== Thalassiosira pseudonana cell metabolites 96 h after salinity increase to 60 PSU ==

The marine diatom Thalassiosira pseudonana was grown to late log phase and moved from 35 to 60 PSU salinity by adding NaCl-enriched artificial seawater. Controls received unamended seawater. Cell extracts taken 96 h later were normalized to cell number and analysed by HILIC LC-MS. Sustained high salinity is expected to favour the accumulation of organic osmolytes that protect cells against water loss.

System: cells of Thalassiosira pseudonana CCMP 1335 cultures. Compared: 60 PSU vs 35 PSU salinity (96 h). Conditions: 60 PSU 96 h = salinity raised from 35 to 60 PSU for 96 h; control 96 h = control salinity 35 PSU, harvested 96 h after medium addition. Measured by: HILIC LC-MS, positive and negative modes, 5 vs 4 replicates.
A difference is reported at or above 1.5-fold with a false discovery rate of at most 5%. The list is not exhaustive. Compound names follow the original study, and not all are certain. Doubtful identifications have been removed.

Of 13 compounds tested, 8 were higher and none lower in “60 PSU 96 h” than in “control 96 h”.

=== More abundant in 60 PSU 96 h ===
- Proline	22×, 5/5 agree
- Ectoine	9.2×, 5/5 agree
- Stachydrine	8.7×, 5/5 agree
- N-gamma-Acetyldiaminobutyric acid	8.6×, 5/5 agree
- Pipecolic acid	7.9×, 5/5 agree
- Arginine	4.5×, 5/5 agree
- Betaine	2.2×, 5/5 agree
- Asparagine	1.8×, 5/5 agree

Proline shows by far the strongest rise. Next come ectoine with its precursor N-gamma-acetyldiaminobutyric acid and stachydrine (proline betaine), while glycine betaine rises more modestly (2.2-fold). Together these form a set of compatible solutes that points to continued osmotic adjustment several days after the shift.